## Polar metabolites of unstimulated mouse bone marrow-derived macrophages (HILIC LC-MS, positive mode)

Bone marrow cells from male C57BL/6 mice were differentiated into macrophages with L929-conditioned medium and left unstimulated. Cold chloroform/methanol/water extracts were profiled by hydrophilic interaction chromatography and Orbitrap mass spectrometry in positive ion mode. This mode favours amino acids, carnitines, choline metabolites and nucleosides.

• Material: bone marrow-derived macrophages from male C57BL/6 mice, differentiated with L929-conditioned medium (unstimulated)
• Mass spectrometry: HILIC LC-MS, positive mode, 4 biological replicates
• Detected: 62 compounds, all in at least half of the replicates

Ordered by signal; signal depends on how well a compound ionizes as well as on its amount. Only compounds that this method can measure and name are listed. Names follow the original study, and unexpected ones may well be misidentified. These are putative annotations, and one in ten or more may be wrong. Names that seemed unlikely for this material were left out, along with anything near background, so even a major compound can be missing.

| rank | compound |
| --- | --- |
| 1 | Glutamine |
| 2 | Creatine |
| 3 | Glycerophosphocholine |
| 4 | Proline |
| 5 | Creatinine |
| 6 | Betaine |
| 7 | Arginine |
| 8 | Nicotinamide |
| 9 | Glutamic acid |
| 10 | Methionine |
| 11 | CAR 2:0 |
| 12 | Pyridoxine |
| 13 | Choline |
| 14 | Phenylalanine |
| 15 | Threonine |
| 16 | Carnitine |
| 17 | Asparagine |
| 18 | Tyrosine |
| 19 | Serine |
| 20 | Guanidoacetic acid |
| 21 | Histidine |
| 22 | Phosphoethanolamine |
| 23 | Tryptophan |
| 24 | Deoxycarnitine |
| 25 | Citrulline |
| 26 | Glycerophosphoethanolamine |
| 27 | N-Acetylneuraminic acid |
| 28 | Lysine |
| 29 | Hypotaurine |
| 30 | Phosphocreatine |
| 31 | CAR 3:0 |
| 32 | Cystine |
| 33 | LPC 18:1 |
| 34 | Ornithine |
| 35 | Adenosine |
| 36 | Glutathione |
| 37 | CAR 16:0 |
| 38 | N6,N6,N6-Trimethyllysine |
| 39 | Hypoxanthine |
| 40 | Deoxycytidine |
| 41 | ADMA |
| 42 | CAR 4:0 |
| 43 | CAR 18:1 |
| 44 | Thiamine |
| 45 | Methionine sulfoxide |
| 46 | 4-Acetamidobutanoic acid |
| 47 | CAR 14:0 |
| 48 | NAD+ |
| 49 | Deoxyadenosine |
| 50 | CAR 18:0 |
| 51 | CAR 16:1 |
| 52 | Glutathione disulfide |
| 53 | Kynurenine |
| 54 | 1-Methyladenosine |
| 55 | CMP |
| 56 | S-Adenosylmethionine |
| 57 | CAR 18:2 |
| 58 | NADH |
| 59 | GTP |
| 60 | GDP |
| 61 | Argininosuccinic acid |
| 62 | gamma-Glu-Cys |

Glutamine, pyridoxine and many amino acids are also ingredients of the RPMI culture medium, so residual medium after the single wash may add to these signals.